# Mouse liver metabolites on a modified 30% inulin diet versus regular chow (positive-mode LC-MS)

Young male C57BL/6J mice ate standard AIN-93G chow or a modified high-fiber diet for two weeks, with free access to food. In the fiber diet, 30% of the macronutrients were replaced with inulin, a fructose polymer that gut bacteria ferment into short-chain fatty acids. Livers were profiled by untargeted reverse-phase LC-MS.

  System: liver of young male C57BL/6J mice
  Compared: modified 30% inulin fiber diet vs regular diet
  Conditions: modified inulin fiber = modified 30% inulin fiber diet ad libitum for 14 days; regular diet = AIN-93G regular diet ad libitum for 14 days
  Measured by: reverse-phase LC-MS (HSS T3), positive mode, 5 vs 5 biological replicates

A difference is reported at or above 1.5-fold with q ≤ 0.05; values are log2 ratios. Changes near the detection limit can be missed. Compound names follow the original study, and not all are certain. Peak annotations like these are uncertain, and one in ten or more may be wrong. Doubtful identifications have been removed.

Of 171 compounds compared, 6 were higher and 2 lower in “modified inulin fiber” than in “regular diet”.

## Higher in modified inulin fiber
  LPE P-18:0 — +1.2, 5/5 agree
  LPC 20:2 — +1.2, 5/5 agree
  CAR 18:0 — +1.0, 5/5 agree
  CAR 16:0 — +1.0, 5/5 agree
  SM 18:1;O2/16:1 — +1.0, 5/5 agree
  LPC 15:0 — +0.7, 5/5 agree

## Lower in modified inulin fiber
  Phe-Ile — -0.8, 5/5 agree
  Phe-Phe — -0.7, 5/5 agree

The long-chain acylcarnitines CAR 16:0 and CAR 18:0 are both about twofold higher; these are the forms in which fatty acids enter mitochondria for oxidation. LPC 20:2 and plasmalogen LPE P-18:0 also rise, while the dipeptides Phe-Ile and Phe-Phe fall.